**PE 34:1**

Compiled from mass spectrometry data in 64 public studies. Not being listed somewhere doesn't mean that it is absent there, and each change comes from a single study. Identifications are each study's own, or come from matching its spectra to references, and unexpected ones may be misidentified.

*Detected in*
* blood plasma (Homo sapiens) — 4 studies
* blood serum (Homo sapiens) — 3 studies
* liver (Mus musculus) — 3 studies
* heart (Mus musculus) — 3 studies
* cultured cells (Saccharomyces cerevisiae) — 3 studies
* root (Arabidopsis thaliana) — 2 studies
* jejunal mucosa (Anas platyrhynchos) — 1 study
* seedling (Arabidopsis thaliana) — 1 study
* wing (Bombyx mori) — 1 study
* cultured cells (Bordetella pertussis) — 1 study
* milk (Bos grunniens) — 1 study
* milk (Bos taurus) — 1 study
* milk (Bubalus bubalis) — 1 study
* young adult (Caenorhabditis elegans) — 1 study
* adult (Caenorhabditis elegans) — 1 study
* milk (Camelus bactrianus) — 1 study
* lung (Canis lupus familiaris) — 1 study
* lung (Canis lupus familiaris with Toxocara canis) — 1 study
* milk (Capra hircus) — 1 study
* seed (Chenopodium album) — 1 study
* seed (Chenopodium formosanum) — 1 study
* seed (Chenopodium quinoa) — 1 study
* head (Drosophila melanogaster) — 1 study
* carcass (Drosophila melanogaster) — 1 study
* gut (Drosophila melanogaster) — 1 study
* milk (Equus asinus) — 1 study
* milk (Equus caballus) — 1 study
* foreskin fibroblasts (Homo sapiens) — 1 study
* iPSC-derived neural cells (Homo sapiens) — 1 study
* skeletal muscle (Homo sapiens) — 1 study
* heart left ventricle (Homo sapiens) — 1 study
* neuroblastoma PDX-derived organoid cells (Homo sapiens) — 1 study
* saliva (Homo sapiens) — 1 study
* skin fibroblasts (Homo sapiens) — 1 study
* urine (Homo sapiens) — 1 study
* breast milk (Homo sapiens) — 1 study
* colorectal cancer organoids (Homo sapiens) — 1 study
* esophageal squamous cell carcinoma cells (Homo sapiens) — 1 study
* brain organoids (Homo sapiens) — 1 study
* corpus callosum (Homo sapiens) — 1 study
* monocyte-derived macrophages (Homo sapiens with Mycobacterium tuberculosis) — 1 study
* colon (Macaca fascicularis) — 1 study
* gastrocnemius muscle (Mus musculus) — 1 study
* blood serum (Mus musculus) — 1 study
* C2C12 cells (Mus musculus) — 1 study
* colon contents (Mus musculus) — 1 study
* colon contents (Mus musculus with Toxoplasma gondii) — 1 study
* inner ear (Mus musculus) — 1 study
* brown adipose tissue (Mus musculus) — 1 study
* alveolar macrophages (Mus musculus) — 1 study
* cultured cells (Mycolicibacterium smegmatis) — 1 study
* ovary (Mytilus edulis) — 1 study
* testis (Mytilus edulis) — 1 study
* milk (Ovis aries) — 1 study
* cultured cells (Proteus mirabilis) — 1 study
* cultured cells (Pseudomonas aeruginosa) — 1 study
* cultured cells (Schizosaccharomyces pombe) — 1 study
* leaf (Solanum lycopersicum) — 1 study
* fruit pericarp (Solanum lycopersicum) — 1 study
* blood serum (Sus scrofa) — 1 study
* biceps femoris muscle (Sus scrofa) — 1 study
* milk (Sus scrofa) — 1 study
* bloodstream form (Trypanosoma brucei) — 1 study
* ocean water column (microbial community) — 1 study

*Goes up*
* Mycolicibacterium smegmatis mc2 155 cells grown to mid-log phase in 7H9 medium; patA deletion vs wild type: 1.7-fold (n=6)
* upper jaw bone around the first molar extraction site of 10-week-old mice; lymphatic endothelial cell ablation (Lyve1-DTA) vs Lyve1-tdTomato control, both after tooth extraction: quantified only in lymphatic ablation (n=6)
* roots of 14-day-old Arabidopsis thaliana seedlings grown in vitro; tunicamycin (100 ng/ml) vs DMSO, wild type: 2.5-fold (n=6)
* roots of 14-day-old Arabidopsis thaliana seedlings grown in vitro; tunicamycin (100 ng/ml) vs DMSO, ire1a ire1b double mutant: 3.1-fold (n=6)
* roots of 14-day-old Arabidopsis thaliana seedlings grown in vitro; tunicamycin (100 ng/ml) vs DMSO, IRE1A-complemented double mutant: 2.1-fold (n=6)
* wings of Bombyx mori pupae at stage P3; ApoD2 knockout vs wild type: 1.8-fold (n=4)

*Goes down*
* mouse C2C12 cells; Scd1 knockout vs wild type, both differentiated for 96 h: 1.6-fold (n=3)
* SV40 large T-immortalized mouse embryonic fibroblasts; TOFA plus erastin vs erastin alone (8 h): 1.5-fold (n=3)
* liver of mice; high-fat diet vs control diet (17 weeks), Klb floxed mice: 6.7-fold (n=6)
* thioglycollate-elicited peritoneal macrophages of 12-week-old C57BL/6 mice; FACS sorting vs directly pelleted: 2.1-fold (n=5)
* whole 11-day-old Arabidopsis thaliana seedlings grown on agar plates; ahp2,3,5 triple mutant vs wild type, without NaCl: 1.6-fold (n=5)
* whole 11-day-old Arabidopsis thaliana seedlings grown on agar plates; arr1,10,12 triple mutant vs wild type, without NaCl: 1.6-fold (n=5)
* whole 11-day-old Arabidopsis thaliana seedlings grown on agar plates; ahp2,3,5 triple mutant vs wild type, both 200 mM NaCl for 24 h: 1.6-fold (n=5)
* whole 11-day-old Arabidopsis thaliana seedlings grown on agar plates; arr1,10,12 triple mutant vs wild type, both 200 mM NaCl for 24 h: 1.5-fold (n=5)